Metabolites detected in mouse feces by positive-mode LC-MS (rows 1–120 of 240)

Fecal pellets from mice in a colorectal cancer study, pooled across the control and experimental groups, were extracted with cold methanol. The extracts were analysed by untargeted reverse-phase liquid chromatography and high-resolution mass spectrometry in positive ion mode. The study does not describe the experimental treatment. Fecal metabolites come from diet, from host secretions such as bile, and from gut bacteria.

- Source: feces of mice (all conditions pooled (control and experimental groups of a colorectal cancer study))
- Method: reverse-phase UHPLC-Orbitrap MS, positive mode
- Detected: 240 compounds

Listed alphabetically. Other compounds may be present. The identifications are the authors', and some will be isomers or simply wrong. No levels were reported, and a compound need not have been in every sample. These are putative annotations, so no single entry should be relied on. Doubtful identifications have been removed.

- 1-Methyladenosine
- 12-Ketodeoxycholic acid
- 3,7-Dioxo-5beta-cholanoic acid
- 3-Aminoisobutyric acid
- 3-Hydroxy-7,12-dioxocholanoic acid
- 4-Guanidinobutanoic acid
- 4-Pyridoxic acid
- 5'-Methylthioadenosine
- 5-Aminovaleric acid betaine
- 5-Hydroxyindoleacetic acid
- 7,12-Dihydroxy-3-oxocholanic acid
- 9-OxoODE
- Adenine
- Adenosine
- Ala-Ala
- Ala-Glu
- Ala-Met
- Ala-Phe
- Ala-Pro
- Ala-Trp
- AMP
- Arg-Phe
- Arg-Pro
- Arginine
- Asn-Leu
- Asn-Phe
- Asn-Trp
- Asn-Tyr
- Asp-Ile
- Asp-Phe
- Asp-Pro
- Asp-Tyr
- beta-Muricholic acid
- beta-Sitosterol
- Biotin
- CAR 14:0
- CAR 16:0
- CAR 16:1
- CAR 18:0
- CAR 18:1
- CAR 18:2
- Carnitine
- Chenodeoxycholic acid
- Cholesterol
- Choline
- Citrulline
- Creatine
- Creatinine
- dAMP
- Deoxycarnitine
- Dihydrodaidzein
- Enterolactone
- FA 18:3
- FA 20:3
- gamma-Glu-Leu
- gamma-Glu-Met
- gamma-Glu-Tyr
- Gln-Ile
- Gln-Leu
- Gln-Met
- Gln-Trp
- Gln-Tyr
- Gln-Val
- Glu-Ile
- Glu-Leu
- Glu-Pro
- Glu-Trp
- Glu-Tyr
- Glu-Val
- Glucosamine
- Glutamic acid
- Gly-His
- Gly-Ile
- Gly-Leu
- Gly-Lys
- Gly-Phe
- Gly-Pro
- Gly-Trp
- Gly-Tyr
- Gly-Val
- Guanine
- Heme
- His-Ile
- His-Phe
- His-Pro
- His-Trp
- Histidine
- Ile-Ala
- Ile-Asn
- Ile-Asp
- Ile-Gln
- Ile-Glu
- Ile-Ile
- Ile-Lys
- Ile-Met
- Ile-Phe
- Ile-Thr
- Ile-Tyr
- Ile-Val
- Imidazolepropionic acid
- Indole-3-carboxaldehyde
- Indole-3-propionic acid
- Indolelactic acid
- Isodeoxycholic acid
- Leu-Arg
- Leu-Gln
- Leu-Gly
- Leu-Leu
- Leu-Ser
- Leu-Trp
- Linoleic acid
- LPC 15:0
- LPC 16:0
- LPC 16:1
- LPC 17:0
- LPC 18:1
- LPC 20:3
- LPC 20:4
- LPC 22:6
- LPE 16:1

Muricholic acids appear among the bile acids; these are characteristic of rodents, alongside deoxycholic and chenodeoxycholic acid derivatives. Chow-derived plant compounds and their metabolites include pheophorbide A from chlorophyll, beta-sitosterol, the bacterial daidzein metabolite dihydrodaidzein and the lignan metabolite enterolactone. Many dipeptides, acylcarnitines and acetylated polyamines such as N1,N12-diacetylspermine were also identified, together with the bile pigment urobilin.